Small molecules in serum of human multi-organ donors (positive-mode LC-MS)

Blood serum was collected from deceased multi-organ donors with normal glucose control, pre-diabetes or type 2 diabetes, and analysed by reversed-phase liquid chromatography–mass spectrometry in positive ion mode. The donors' circumstances in intensive care, including stress and medication, can shape the circulating metabolites.

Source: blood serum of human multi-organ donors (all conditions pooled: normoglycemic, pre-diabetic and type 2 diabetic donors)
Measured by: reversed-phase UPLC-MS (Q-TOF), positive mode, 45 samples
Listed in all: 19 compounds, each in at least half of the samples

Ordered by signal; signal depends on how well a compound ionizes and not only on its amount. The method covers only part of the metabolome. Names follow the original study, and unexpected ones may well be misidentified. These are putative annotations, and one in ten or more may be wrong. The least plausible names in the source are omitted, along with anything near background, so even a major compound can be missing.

Hypoxanthine; Carnitine; LPC 17:0; LPC 18:3; Pyroglutamic acid; CAR 4:0; Kynurenine; Proline; CAR 10:0; CAR 18:1;OH; CAR 8:0; CAR 5:0; Theobromine; CAR 6:0; Acetaminophen; CAR 5:0;OH; CAR 10:1; Pantothenic acid; Cortisol.

Free carnitine and hypoxanthine lead the list, followed by lysophosphatidylcholines and short- to medium-chain acylcarnitines. Acetaminophen is a drug, probably given to the donor, and theobromine comes from the diet. Cortisol, the stress hormone, is also detected.